# Targeted dissolved metabolites in filtered coral reef seawater at the start of a dark picoplankton incubation, Florida Keys

Surface seawater was collected just above a coral reef in the Florida Keys and used as the control medium for a 48-hour dark incubation of reef picoplankton, the bacteria and other small cells under about two micrometres. This sample was taken at the start of the incubation. Dissolved organic matter was concentrated from the filtered water by solid-phase extraction, and a predefined panel of small metabolites was quantified against authentic standards by liquid chromatography with targeted tandem mass spectrometry.

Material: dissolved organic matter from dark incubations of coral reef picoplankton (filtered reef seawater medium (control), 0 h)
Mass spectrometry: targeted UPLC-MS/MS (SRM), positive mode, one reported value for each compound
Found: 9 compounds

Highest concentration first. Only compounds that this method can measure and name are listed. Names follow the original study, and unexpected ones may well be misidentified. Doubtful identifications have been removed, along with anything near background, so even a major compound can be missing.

Deoxycytidine
Phenylalanine
Tyrosine
4-Aminobenzoic acid
Glutathione disulfide
5-Hydroxytryptophan
Tryptophan
Dethiobiotin
4-Methyl-5-thiazoleethanol

Deoxycytidine leads the panel, followed by the aromatic amino acids phenylalanine and tyrosine. B-vitamin-related compounds also appear, including the biotin precursor dethiobiotin, the folate precursor 4-aminobenzoic acid and the thiamine fragment 4-methyl-5-thiazoleethanol. That efficiency is low and uncertain for some polar molecules, so their relative ranking is approximate.